Serum metabolites of long-lived, low-yielding dairy cows (negative-ion LC-MS)

Blood was drawn from the tail vein before morning feeding in long-lived dairy cows with persistently low milk yield, and serum was profiled by untargeted reverse-phase LC-MS in negative ion mode. Many serum metabolites in ruminants originate from gut microbial fermentation and are then conjugated by the liver.

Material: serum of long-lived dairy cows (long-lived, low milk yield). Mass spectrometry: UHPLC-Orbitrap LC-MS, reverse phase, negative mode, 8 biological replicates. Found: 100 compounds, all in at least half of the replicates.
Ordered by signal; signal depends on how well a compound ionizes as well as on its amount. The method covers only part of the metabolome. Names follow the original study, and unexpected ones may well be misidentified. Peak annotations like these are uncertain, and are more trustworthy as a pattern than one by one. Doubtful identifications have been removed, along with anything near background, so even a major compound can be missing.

LPC 18:2; p-Cresol sulfate; Hippuric acid; Glycocholic acid; LPC 18:1; Phenylacetylglycine; LPE 18:2; 3-Hydroxybutyric acid; LPC 18:3; 3-Methyl-2-oxovaleric acid; LPC 20:4.
Tryptophan; LPE 16:0; Azelaic acid; Indoxyl sulfate; Octadecanedioic acid; 2-Hydroxy-3-methylbutyric acid; LPE 18:1; LPE 20:3; Phenylalanine; Equol 4'-O-glucuronide; LPE 20:4.
2-Methylbutyrylglycine; Phenol sulfate; Sebacic acid; Tetradecanedioic acid; Deoxycholic acid; LPC 22:5; Glu-Thr; Suberic acid; Adipic acid; Uridine; p-Cresol glucuronide.
Indolelactic acid; gamma-Glu-Leu; Methylsuccinic acid; 3-(3-Hydroxyphenyl)propanoic acid; 3-(3-Hydroxyphenyl)propionic acid sulfate; 4-Hydroxyphenyllactic acid; Glutamine; Malic acid; Succinic acid; Pseudouridine; Glutaric acid.
Taurine; Glutamic acid; N-Acetylvaline; 2-Hydroxyisocaproic acid; Phenylacetylglutamine; 4-Pyridoxic acid; N-Acetylornithine; Glu-Val; Glyceric acid; Catechol; 2-Methylcitric acid.
Tiglylglycine; Carnosine; Thymidine; LPE 16:1; Acetylglycine; Creatine; Threonine; N-Acetylleucine; Deoxyuridine; 2-Hydroxyglutaric acid; Glu-Tyr.
Valine; Phenylpyruvic acid; N-Acetylphenylalanine; Aconitic acid; Adenosine; 3-Hydroxyphenylacetic acid; Hypoxanthine; Gln-Leu; Hydrocinnamic acid; 4-Hydroxyphenylpyruvic acid; Ile-Pro.
N-Acetylmethionine; Aspartic acid; Guanosine; Oxindole-3-acetic acid; N-Acetylaspartic acid; N-Acetyltryptophan; Sorbitol; Kynurenic acid; N-Acetylglutamic acid; 9,10-DiHOME; UMP.
N-Acetyltyrosine; gamma-Glu-Met; Xanthosine; N-Glycolylneuraminic acid; Quinic acid; Ferulic acid; Ala-Val; Xanthine; gamma-Glu-Ile; Gly-Leu; Gly-Phe.
Biotin.

Lysophosphatidylcholines with 18-carbon chains rank highest, together with microbe-derived conjugates such as p-cresol sulfate, hippuric acid, phenylacetylglycine and indoxyl sulfate. Hippuric acid is typically abundant in ruminants because forage phenolics are converted to benzoate by microbes and conjugated with glycine. 3-Hydroxybutyric acid, a ketone body that ruminants make from rumen butyrate, is also prominent.